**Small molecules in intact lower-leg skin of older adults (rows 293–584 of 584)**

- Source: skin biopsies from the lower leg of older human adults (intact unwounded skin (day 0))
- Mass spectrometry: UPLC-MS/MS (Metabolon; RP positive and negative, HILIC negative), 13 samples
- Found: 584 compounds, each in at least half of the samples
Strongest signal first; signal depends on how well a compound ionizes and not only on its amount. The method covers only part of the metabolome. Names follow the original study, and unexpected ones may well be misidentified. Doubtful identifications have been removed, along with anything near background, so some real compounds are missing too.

| Metabolite | Seen in |
| --- | --- |
| LPE 16:0 | 13/13 |
| Gulonic acid (tentative) | 13/13 |
| Mannitol or Sorbitol | 13/13 |
| 7-Dehydrocholesterol | 13/13 |
| Sphingadienine | 13/13 |
| N-Acetylputrescine | 13/13 |
| 2',3'-Cyclic UMP | 13/13 |
| Paraxanthine | 11/13 |
| FA 18:3 | 13/13 |
| CAR 16:1 (tentative) | 13/13 |
| 2-Hydroxyglutaric acid | 13/13 |
| Docosahexaenoic acid | 13/13 |
| LPS 18:0 (tentative) | 13/13 |
| N-Acetylglutamine | 13/13 |
| FA 22:5 | 13/13 |
| N1-Methyl-2-pyridone-5-carboxamide | 13/13 |
| 1-Methyladenosine | 13/13 |
| gamma-Glu-Ala | 13/13 |
| Ribonic acid | 13/13 |
| Stearoyl ethanolamide | 13/13 |
| 6-Phosphogluconic acid | 13/13 |
| 2-Hydroxymyristic acid | 13/13 |
| Acetylcholine | 12/13 |
| 3-Methyl-2-oxovaleric acid | 12/13 |
| N-Palmitoylglycine | 13/13 |
| 12-HETE | 13/13 |
| 5'-Methylthioadenosine | 13/13 |
| 1-Carboxyethylisoleucine | 13/13 |
| PC 14:0_20:4 (tentative) | 13/13 |
| SM 31:1;O2 (tentative) | 13/13 |
| N-Acetylarginine | 13/13 |
| LPE 18:0 (tentative) | 13/13 |
| CAR 20:4 | 13/13 |
| SM 32:2;O2 (tentative) | 13/13 |
| 5-Methylthioribose | 13/13 |
| 5-Acetylamino-6-amino-3-methyluracil | 13/13 |
| S-Sulfocysteine | 12/13 |
| 1-Carboxyethylphenylalanine | 13/13 |
| N1-Methyl-4-pyridone-3-carboxamide | 13/13 |
| 2-Hydroxyeicosanoic acid (tentative) | 13/13 |
| Phytosphingosine | 13/13 |
| Ethyl beta-D-glucopyranoside | 12/13 |
| 2-Oxoglutaric acid | 13/13 |
| 2,3-Dihydroxybutyric acid | 13/13 |
| PS 18:0_18:1 | 13/13 |
| gamma-Glu-Tyr | 13/13 |
| Ascorbic acid 3-sulfate (tentative) | 13/13 |
| SM 18:2;O2/23:1 (tentative) | 13/13 |
| 3-Methylxanthine | 11/13 |
| CAR 14:0 | 13/13 |
| FA 19:1 | 13/13 |
| Carotene diol | 13/13 |
| Spermidine | 13/13 |
| SM 18:0;O2/14:0 (tentative) | 13/13 |
| beta-Citrylglutamic acid | 13/13 |
| Citraconic acid or Glutaconic acid | 13/13 |
| AMP | 13/13 |
| Tartaric acid | 13/13 |
| 4-Methylcatechol sulfate | 13/13 |
| Glutathione | 13/13 |
| Ile-Gly | 13/13 |
| LPC P-16:0 (tentative) | 13/13 |
| N-Acetylhistidine | 13/13 |
| 2,4-Dihydroxybutanoic acid | 13/13 |
| LacCer 18:1;O2/16:0 | 13/13 |
| Lyxonic acid | 13/13 |
| Cer 18:1;O2/18:0 (tentative) | 13/13 |
| gamma-Glu-Lys | 12/13 |
| LPS 18:1 | 13/13 |
| Uracil | 13/13 |
| Glycerophosphoserine (tentative) | 13/13 |
| 1-Methylxanthine | 10/13 |
| N-Acetyltaurine | 13/13 |
| Deoxycytidine | 13/13 |
| PC 18:2_18:3 (tentative) | 13/13 |
| PI 18:0_20:4 | 13/13 |
| DG 18:0_20:4 (tentative) | 12/13 |
| LPG 18:1 (tentative) | 13/13 |
| CDP-ethanolamine | 12/13 |
| SM 43:1;O2 (tentative) | 11/13 |
| 3-Hydroxybutyric acid | 13/13 |
| 3-Hydroxy-3-methylglutaric acid | 13/13 |
| Pi-Methylimidazoleacetic acid | 13/13 |
| 2-Oxoarginine (tentative) | 13/13 |
| Linoleoyl ethanolamide | 13/13 |
| Oxindolylalanine | 13/13 |
| Malonic acid | 12/13 |
| Leu-Gly | 13/13 |
| 15-HETE | 13/13 |
| Allantoin | 13/13 |
| MG 18:2 | 13/13 |
| Pyruvic acid | 13/13 |
| EPA | 13/13 |
| LPC 16:1 (tentative) | 12/13 |
| Bilirubin | 12/13 |
| DG 18:2_18:2 (tentative) | 12/13 |
| Aconitic acid | 13/13 |
| 1-Ribosylimidazoleacetic acid (tentative) | 13/13 |
| Mannonic acid (tentative) | 13/13 |
| N-Formylmethionine | 13/13 |
| N-Palmitoyl serine | 13/13 |
| CAR 14:1 (tentative) | 13/13 |
| 1-Carboxyethylleucine | 13/13 |
| Dehydroepiandrosterone sulfate | 13/13 |
| His-Ala | 13/13 |
| Indole-3-propionic acid | 13/13 |
| Maleic acid | 13/13 |
| 2-Furoylglycine | 8/13 |
| CMP | 13/13 |
| Dihydrouridine | 13/13 |
| Succinylcarnitine | 12/13 |
| 3-Methyl-2-oxobutanoic acid | 13/13 |
| N-Formylphenylalanine | 13/13 |
| FA 16:2 | 13/13 |
| Glycerophosphoglycerol | 13/13 |
| Tyr-Gly | 13/13 |
| 2-Hydroxynervonic acid (tentative) | 13/13 |
| 2',3'-Cyclic GMP | 13/13 |
| LPC 16:0 (tentative) | 13/13 |
| Gly-Ile | 13/13 |
| LPC 24:0 | 13/13 |
| Guaiacol sulfate | 13/13 |
| N2,N2-Dimethylguanosine | 13/13 |
| Putrescine | 13/13 |
| CAR 17:0 (tentative) | 13/13 |
| Glycerophosphoinositol (tentative) | 13/13 |
| Heme | 13/13 |
| gamma-Glu-Leu | 13/13 |
| Ethyl alpha-glucopyranoside | 8/13 |
| Mead acid | 13/13 |
| SM 39:2;O2 (tentative) | 11/13 |
| Tartronic acid | 13/13 |
| CAR 10:1 | 13/13 |
| C-Glycosyltryptophan | 13/13 |
| LPI 20:4 (tentative) | 13/13 |
| 3-Methylcytidine | 13/13 |
| Xanthosine | 13/13 |
| Adenylyl-(3'-5')-uridine | 13/13 |
| N-Oleoyl serine | 13/13 |
| LPS 18:2 (tentative) | 13/13 |
| SPB 16:0;O2 (tentative) | 13/13 |
| Glycochenodeoxycholic acid | 13/13 |
| N-Acetylproline | 12/13 |
| Indole-3-carboxaldehyde | 12/13 |
| Phe-Gly | 13/13 |
| Octadecenedioic acid | 13/13 |
| N-Acetylglucosaminylasparagine | 13/13 |
| Galactonic acid | 11/13 |
| CAR 12:0 | 12/13 |
| FA 14:2 (tentative) | 13/13 |
| 2'-O-Methylcytidine | 13/13 |
| Gly-Leu | 13/13 |
| Indolelactic acid | 13/13 |
| NAD+ | 13/13 |
| N-Stearoylserine (tentative) | 13/13 |
| 2-Aminophenol sulfate | 13/13 |
| Val-Leu | 13/13 |
| Nonadecanoic acid | 11/13 |
| Hydroxy-CMPF (tentative) | 12/13 |
| Biliverdin | 11/13 |
| PE 16:0_16:0 (tentative) | 11/13 |
| Cer 35:1;O2 (tentative) | 11/13 |
| Chenodeoxycholic acid | 13/13 |
| 5-Hydroxylysine | 12/13 |
| Androstenediol disulfate | 12/13 |
| Deoxycholic acid | 13/13 |
| NADH | 13/13 |
| gamma-Glu-Phe | 13/13 |
| 3-Methylcatechol sulfate | 11/13 |
| 3-Hydroxyisobutyric acid | 13/13 |
| Ethylmalonic acid | 13/13 |
| LPI 18:1 | 13/13 |
| MG 14:0 | 9/13 |
| Guanylyl-(3'-5')-uridine | 13/13 |
| Ala-Leu | 12/13 |
| DG 16:1_18:2 (tentative) | 8/13 |
| N-Acetylmethionine sulfoxide | 13/13 |
| Androsterone sulfate | 13/13 |
| 1,7-Dimethyluric acid | 13/13 |
| LPI 16:0 (tentative) | 13/13 |
| 1-Methylinosine | 13/13 |
| 7-Methylxanthine | 11/13 |
| N-Acetylglutamic acid | 13/13 |
| 4-Hydroxyphenylpyruvic acid | 13/13 |
| Glycodeoxycholic acid | 13/13 |
| Val-Gln | 12/13 |
| gamma-Glu-Met | 11/13 |
| CAR 10:0 | 12/13 |
| SM 18:2;O2/18:1 (tentative) | 10/13 |
| LPG 18:2 (tentative) | 13/13 |
| gamma-Glu-Trp | 13/13 |
| Tiglylcarnitine | 11/13 |
| UMP | 13/13 |
| Pentonic acid (tentative) | 12/13 |
| 2-Aminoadipic acid | 13/13 |
| LPG 16:0 (tentative) | 13/13 |
| Cer 18:0;O2/16:0 | 10/13 |
| Cytidylyluridine (tentative) | 13/13 |
| Carnosine | 12/13 |
| Formiminoglutamic acid | 10/13 |
| 2-Methylcitric acid or Homocitric acid | 13/13 |
| o-Tyrosine | 12/13 |
| Glucuronic acid | 13/13 |
| N6-Acetyllysine | 13/13 |
| Trp-Gly | 13/13 |
| Salicylic acid | 12/13 |
| 3,4-Dihydroxybutyric acid | 12/13 |
| LPG 18:0 | 13/13 |
| Cysteinesulfinic acid | 13/13 |
| Methionine sulfone | 10/13 |
| gamma-Glu-Glu | 13/13 |
| N-Oleoylglycine | 9/13 |
| 3-Hydroxyhippuric acid | 13/13 |
| FA 22:2 | 13/13 |
| 3-Hydroxydecanoic acid | 13/13 |
| CDP-choline | 9/13 |
| 3-Hydroxydodecanoic acid | 13/13 |
| Methylsuccinic acid | 12/13 |
| Methyl glucopyranoside | 13/13 |
| Glutaric acid | 11/13 |
| Argininosuccinic acid | 13/13 |
| Pregnenediol disulfate (tentative) | 10/13 |
| Cytosine | 11/13 |
| N2-Acetylornithine | 11/13 |
| 7alpha-Hydroxy-3-oxo-4-cholestenoic acid | 13/13 |
| Palmitoleoyl ethanolamide (tentative) | 13/13 |
| Deoxyadenosine | 12/13 |
| 2'-O-Methyluridine | 13/13 |
| 5-Methyluridine | 13/13 |
| N-Acetylvaline | 12/13 |
| Uridylyl-(3'-5')-uridine | 13/13 |
| Cholic acid | 12/13 |
| Glycocholic acid | 12/13 |
| Cystathionine | 9/13 |
| 4-Vinylphenol sulfate | 9/13 |
| N-Acetylphenylalanine | 12/13 |
| Phenyllactic acid | 11/13 |
| 1-Carboxyethyltyrosine | 13/13 |
| 4-Hydroxyhippuric acid | 13/13 |
| Cytidylylcytidine (tentative) | 13/13 |
| Adenosine 2',3'-cyclic phosphate | 13/13 |
| Thr-Phe | 12/13 |
| Orotic acid | 13/13 |
| 4-Vinylcatechol sulfate | 10/13 |
| 7-Methylguanine | 13/13 |
| Isovalerylglycine | 8/13 |
| LPI 18:2 (tentative) | 13/13 |
| FA 12:1 | 8/13 |
| Quinolinic acid | 11/13 |
| Sedoheptulose | 13/13 |
| N-Acetylcitrulline | 11/13 |
| N-Acetylleucine | 11/13 |
| N-Stearoyltaurine | 13/13 |
| Indole-3-acetic acid | 13/13 |
| CAR 12:1 | 9/13 |
| Ascorbic acid 2-sulfate | 13/13 |
| 2-Hydroxydecanoic acid | 12/13 |
| 2-Methylguanosine | 12/13 |
| Deoxyinosine | 13/13 |
| 1,2,3-Benzenetriol sulfate | 9/13 |
| Suberic acid | 9/13 |
| Arabitol or Xylitol | 10/13 |
| Epiandrosterone sulfate | 11/13 |
| Orotidine | 13/13 |
| 2,3-Dihydroxyisovaleric acid | 8/13 |
| 4-Ethylphenyl sulfate | 11/13 |
| CAR 9:0 | 10/13 |
| Sebacic acid | 10/13 |
| Maltose | 8/13 |
| Dopamine 3-O-sulfate | 13/13 |
| Thymol sulfate | 8/13 |
| FA 12:1;DC (tentative) | 10/13 |
| GMP | 9/13 |
| Phe-Ala | 13/13 |
| MG 16:1 (tentative) | 7/13 |
| Mannose | 9/13 |
| N6-Carbamoylthreonyladenosine | 13/13 |
| MG 20:3 | 11/13 |
| p-Cresol glucuronide (tentative) | 9/13 |
| Isobutyrylglycine | 7/13 |
| N-Acetyltyrosine | 8/13 |
| Kynurenic acid | 9/13 |
| FAD | 9/13 |
| Xanthosine 5'-monophosphate | 7/13 |
| Pregnenediol sulfate (tentative) | 9/13 |
| N-Acetyltryptophan | 7/13 |
| FA 16:3 | 7/13 |
| N-Oleoyl taurine | 7/13 |
| Deoxyuridine | 7/13 |
| 3'-AMP | 7/13 |
| N-Formylanthranilic acid | 7/13 |
| FA 16:1;DC (tentative) | 7/13 |